== Metabolite changes in Staphylococcus aureus RN4220 carrying the micrococcin P1 plasmid pD4-19 (positive-mode flow-injection MS) ==

Plasmid pD4-19 from a micrococcin-producing staphylococcal isolate was introduced into the laboratory strain Staphylococcus aureus RN4220. Micrococcin P1 is a ribosomally made thiopeptide bacteriocin built largely from cysteine, serine and threonine residues. The initial transformant produces it but at a fitness cost. Its cells are compared with plasmid-free RN4220 after five hours of growth, matched by optical density and measured by flow-injection mass spectrometry in positive mode.

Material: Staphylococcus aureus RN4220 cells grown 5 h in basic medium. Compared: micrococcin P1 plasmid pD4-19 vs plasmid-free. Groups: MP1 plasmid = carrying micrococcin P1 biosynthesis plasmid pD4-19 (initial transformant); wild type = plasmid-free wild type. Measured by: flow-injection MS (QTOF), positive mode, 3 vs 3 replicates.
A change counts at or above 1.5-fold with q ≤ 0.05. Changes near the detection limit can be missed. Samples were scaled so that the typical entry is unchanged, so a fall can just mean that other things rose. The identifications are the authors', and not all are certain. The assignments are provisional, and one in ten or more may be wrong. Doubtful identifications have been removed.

Of 42 compounds compared, 6 were higher and none lower in “MP1 plasmid” than in “wild type”.

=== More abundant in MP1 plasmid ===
- Adenosine | 6.1-fold, 3/3 agree
- Citrulline | 3.2-fold, 3/3 agree
- AMP | 2.3-fold, 3/3 agree
- Proline | 1.9-fold, 3/3 agree
- Betaine | 1.7-fold, 3/3 agree
- Alanine | 1.6-fold, 3/3 agree

Adenosine rises most, alongside AMP, pointing to a shift in adenine nucleotide turnover. Citrulline, proline and alanine also increase in the transformant.